## Plasma metabolites in children with non-chronic immune thrombocytopenia compared with healthy children (positive-ion LC-MS)

Primary immune thrombocytopenia (ITP) is an acquired autoimmune disorder in which platelets are destroyed, causing a low platelet count and bleeding. In children it often resolves, but it becomes chronic in some. Plasma was taken at diagnosis, before any treatment, from children whose disease did not become chronic during at least a year of follow-up, and from healthy children. Metabolites were profiled by untargeted reversed-phase LC-QTOF mass spectrometry in positive-ion mode.

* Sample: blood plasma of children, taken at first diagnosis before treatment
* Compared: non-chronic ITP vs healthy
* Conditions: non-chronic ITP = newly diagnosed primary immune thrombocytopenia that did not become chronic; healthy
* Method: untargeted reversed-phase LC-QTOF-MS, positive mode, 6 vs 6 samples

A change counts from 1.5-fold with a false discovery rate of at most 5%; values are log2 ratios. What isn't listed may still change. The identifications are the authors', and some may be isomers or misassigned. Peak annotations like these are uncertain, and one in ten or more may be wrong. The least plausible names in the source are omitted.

Of 110 compounds compared, 1 was higher and none lower in “non-chronic ITP” than in “healthy”.

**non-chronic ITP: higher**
* Biotin; +1.2, q=0.01

Biotin is 2.4-fold higher in the ITP children. Children whose ITP later became chronic show a similar shift, consistent with a feature of the disease at diagnosis and not of its course. Plasma biotin largely reflects diet and supplement intake.